SM 18:1;O2/17:0

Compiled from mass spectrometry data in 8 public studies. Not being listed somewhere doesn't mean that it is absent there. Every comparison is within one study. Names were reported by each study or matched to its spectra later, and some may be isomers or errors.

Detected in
• blood plasma (Homo sapiens) — 3 studies
• blood serum (Gallus gallus) — 1 study
• blood (Homo sapiens) — 1 study
• HEK293T cells (Homo sapiens) — 1 study
• skin wound (Mus musculus) — 1 study
• blood plasma (Mus musculus) — 1 study
• blood serum (Mus musculus) — 1 study